Metabolites of Chlorella sp. AMC-2 cells grown at low salinity with norfloxacin (LC-MS, positive mode)

Chlorella sp. AMC-2 is a halotolerant green microalga considered for cleaning antibiotic-laden aquaculture wastewater. Cells were grown for nine days in synthetic wastewater at 1 ppt salinity with 100 µg/L norfloxacin, a fluoroquinolone antibiotic. Whole-cell extracts were profiled by untargeted reverse-phase LC-MS in positive ion mode.

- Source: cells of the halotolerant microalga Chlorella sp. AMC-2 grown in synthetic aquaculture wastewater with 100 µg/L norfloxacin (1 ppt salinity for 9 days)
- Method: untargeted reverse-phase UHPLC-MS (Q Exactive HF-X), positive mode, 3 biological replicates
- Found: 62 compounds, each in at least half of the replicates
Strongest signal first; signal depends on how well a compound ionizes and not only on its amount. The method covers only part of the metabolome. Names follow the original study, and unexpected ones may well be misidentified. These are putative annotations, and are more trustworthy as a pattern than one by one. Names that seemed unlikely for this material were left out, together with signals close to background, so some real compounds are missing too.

Pheophorbide A; Glycerophosphocholine; Isoleucine; LPC 18:2; LPC 18:3; Proline; LPE 16:0; Phenylalanine; Cystine; Lutein; Leu-Pro; Tyrosine; Valine; Glucose 6-phosphate; Nicotinic acid; Val-Pro; Lysine; Threonine; Methionine; Adenosine; Phe-Pro; Ala-Pro; Pro-Asn; Methionine sulfoxide; Leu-Val; AMP; Spermidine; Pro-Lys; Argininosuccinic acid; Gly-Leu.
Uracil; Gly-Pro; NAD+; Loliolide; Arg-Pro; Thr-Leu; Leu-Ile; Tyr-Pro; Val-Val; 5'-Methylthioadenosine; Gln-Ile; Ala-Ile; Met-Pro; Glycine; Thr-Pro; Leu-Glu; Leu-Leu; Asp-Leu; Histidine; Ser-Leu; Gln-Asp; Cytosine; Ser-Ile; Thiamine; Asn-Ile; Pro-Pro; Val-Lys; Phe-Val; Citrulline; Ala-Phe.
Ornithine; Cadaverine.

Pheophorbide a is the strongest signal, closely followed by glycerophosphocholine. Pheophorbide a is a chlorophyll breakdown product and can also form during extraction of green cells. Free amino acids and many proline-containing dipeptides fill much of the list, together with the xanthophyll lutein and the carotenoid-derived loliolide.